Metabolites detected in unwounded leaves of empty-vector control potato (Solanum tuberosum cv. Désirée) plants

Leaf tissue was taken from unwounded potato plants carrying an empty transformation vector. These plants serve as controls for CRISPR-edited plants lacking the suberin transporter StABCG1. The methanolic extracts were profiled by reversed-phase liquid chromatography–mass spectrometry in positive ionization mode, and compounds were annotated against reference standards, MS/MS spectra and earlier annotations of hydroxycinnamic acid amides.

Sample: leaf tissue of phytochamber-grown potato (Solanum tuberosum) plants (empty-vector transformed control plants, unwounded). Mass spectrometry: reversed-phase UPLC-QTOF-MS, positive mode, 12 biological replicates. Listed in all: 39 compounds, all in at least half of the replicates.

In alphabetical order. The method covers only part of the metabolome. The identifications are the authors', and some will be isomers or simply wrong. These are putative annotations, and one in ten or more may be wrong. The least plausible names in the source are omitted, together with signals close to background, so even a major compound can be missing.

• Adenosine  detected in 10 of 12
• alpha-Solanine  detected in 11 of 12
• Caffeic acid  detected in 11 of 12
• Caffeoylagmatine  detected in 10 of 12
• Chlorogenic acid  detected in 9 of 12
• cis-Caffeoylnoradrenaline  detected in 9 of 12
• cis-Coumaroylagmatine
• cis-Feruloylagmatine  detected in 11 of 12
• cis-N-p-Coumaroyltyramine  detected in 8 of 12
• Citric acid  detected in 10 of 12
• Dopamine  detected in 11 of 12
• Feruloylagmatine  detected in 10 of 12
• Feruloylputrescine  detected in 10 of 12
• Glutathione  detected in 9 of 12
• Isoquercitrin  detected in 11 of 12
• Lauric acid  detected in 8 of 12
• Leucine  detected in 11 of 12
• Moupinamide  detected in 9 of 12
• N,N'-p-Coumaroyl-feruloylputrescine or N,N'-p-Coumaroyl-caffeoylcadaverine
• N-5-Hydroxyferuloyl-noradrenaline  detected in 11 of 12
• N-Caffeoylputrescine  detected in 11 of 12
• N-cis-Caffeoyl-3'-methoxyoctopamine or 5-Hydroxyferuloyloctopamine  detected in 10 of 12
• N-cis-Feruloyl-3'-O-methyldopamine  detected in 9 of 12
• N-cis-Feruloyl-O-hexoside-octopamine  detected in 10 of 12
• N-cis-Feruloyltyramine  detected in 11 of 12
• N-trans-Feruloyl-O-hexoside-octopamine  detected in 9 of 12
• N-trans-p-Coumaroyldopamine  detected in 11 of 12
• N-trans-Sinapoylagmatine  detected in 10 of 12
• N-trans-Sinapoylputrescine
• Paprazine  detected in 11 of 12
• Phenylalanine  detected in 8 of 12
• Riboflavin  detected in 10 of 12
• Scoparone  detected in 10 of 12
• Sinapoylagmatine  detected in 11 of 12
• trans-Coumaroyltyrosine  detected in 10 of 12
• trans-Feruloylnoradrenaline  detected in 10 of 12
• Trigonelline  detected in 10 of 12
• Tryptophan  detected in 11 of 12
• Tyrosine  detected in 8 of 12

Many of the annotated compounds are hydroxycinnamic acid amides, in which coumaric, caffeic, ferulic or sinapic acid is conjugated to agmatine, putrescine, tyramine, octopamine, noradrenaline or dopamine. These defence and cell-wall-related compounds are detected here even without wounding. Other familiar Solanaceae leaf constituents include the steroidal glycoalkaloid alpha-solanine and the phenylpropanoid chlorogenic acid. Several names are tentative, including alternative structures for a single feature and cis/trans isomer assignments.